# Serum fatty acids and lysophospholipids in HBeAg-negative chronic hepatitis B versus healthy adults

HBeAg-negative chronic hepatitis B is a later phase of infection. Patients have lost HBeAg, often through viral variants, but still have viral DNA above 2,000 IU/ml and abnormal ALT, indicating ongoing liver inflammation. Serum from untreated patients in this phase was compared with serum from healthy adults using a targeted negative-mode lipid panel.

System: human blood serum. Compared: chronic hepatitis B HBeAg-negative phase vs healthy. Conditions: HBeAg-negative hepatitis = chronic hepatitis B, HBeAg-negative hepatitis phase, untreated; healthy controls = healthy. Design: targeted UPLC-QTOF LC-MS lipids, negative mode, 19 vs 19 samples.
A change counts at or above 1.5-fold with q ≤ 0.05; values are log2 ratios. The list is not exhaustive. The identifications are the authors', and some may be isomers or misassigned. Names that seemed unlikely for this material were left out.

Of 38 compounds compared, 1 was higher and 2 lower in “HBeAg-negative hepatitis” than in “healthy controls”.

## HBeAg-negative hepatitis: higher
compound,log2 fold change,same direction in,q
FA 20:2,+0.9,16/19,0.01

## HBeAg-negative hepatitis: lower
name,log2 fold change,same direction in,q
LPC 18:3,-0.7,18/19,0.0005
LPC 14:0,-0.7,17/19,0.01

Free eicosadienoic acid (FA 20:2) was higher in patients. Lysophosphatidylcholines 18:3 and 14:0 were lower.